Cell-free culture medium in the apical channel of a human corneal epithelium-on-a-chip device

Corneal epithelium-on-a-chip devices are made of PDMS, with an upper (apical) and a lower (basolateral) channel separated by a porous PET membrane. In this chamber no cells were seeded, so the apical channel held only the culture medium: DMEM/F12 with fetal bovine serum, insulin, epidermal growth factor and a little DMSO. Medium was collected at several times over 48 hours after a medium change, and the time points were pooled here. This chamber serves as the cell-free reference for chambers carrying a barrier of HCE-T human corneal epithelial cells.

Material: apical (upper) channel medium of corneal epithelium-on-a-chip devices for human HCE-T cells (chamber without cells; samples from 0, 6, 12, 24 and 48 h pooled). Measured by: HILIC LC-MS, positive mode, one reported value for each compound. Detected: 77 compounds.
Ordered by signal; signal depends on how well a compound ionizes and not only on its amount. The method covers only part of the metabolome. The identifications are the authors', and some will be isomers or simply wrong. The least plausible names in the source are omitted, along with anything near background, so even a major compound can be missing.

Rank	Name
1	Choline
2	Valine
3	Pyridoxine
4	Proline
5	Nicotinamide
6	Leucine
7	Hypoxanthine
8	Betaine
9	Isoleucine
10	Phenylalanine
11	Methionine
12	Pantothenic acid
13	Threonine
14	Tryptophan
15	Glutamic acid
16	Penicillin G
17	Carnitine
18	Creatine
19	Serine
20	CAR 4:0
21	4-Hydroxyproline
22	Urocanic acid
23	CAR 3:0
24	Glutamine
25	CAR 5:0
26	Xanthine
27	gamma-Glu-Cys
28	Asparagine
29	CAR 2:0
30	Aspartic acid
31	Methionine sulfoxide
32	Pro-Hyp
33	S-Sulfocysteine
34	Riboflavin
35	Deoxycarnitine
36	Urea
37	N-Acetylornithine
38	Guanine
39	Taurine
40	N-Acetylarginine
41	CAR 5:0;O2
42	Pyroglutamic acid
43	Dimethylglycine
44	Thymine
45	1-Methyladenosine
46	Methionine sulfone
47	Kynurenine
48	Cyanocobalamin
49	Adenosine
50	Kynurenic acid
51	Pseudouridine
52	7-Methylguanine
53	2-Aminoadipic acid
54	Allantoic acid
55	Inosine
56	N-Acetylleucine
57	N2-Acetyllysine
58	Allantoin
59	CAR 18:1
60	CAR 16:0
61	1-Methylguanosine
62	Succinyladenosine
63	Cystine
64	CAR 18:0
65	CAR 10:0
66	Hippuric acid
67	N2,N2-Dimethylguanosine
68	N-Acetylserine
69	1-Methylnicotinamide
70	N-Acetylglutamine
71	Uracil
72	CAR 8:1
73	Xanthosine
74	Guanosine
75	Uric acid
76	3-Ureidopropionic acid
77	Glutathione

The top of the list is made up of standard DMEM/F12 ingredients: choline, branched-chain and other essential amino acids, pyridoxine, nicotinamide, hypoxanthine and pantothenic acid. Compounds such as carnitines, creatine and hippuric acid most likely come from the serum supplement, and penicillin G probably comes from an antibiotic supplement. Because no cells were present, the list shows the medium alone and not any cellular output.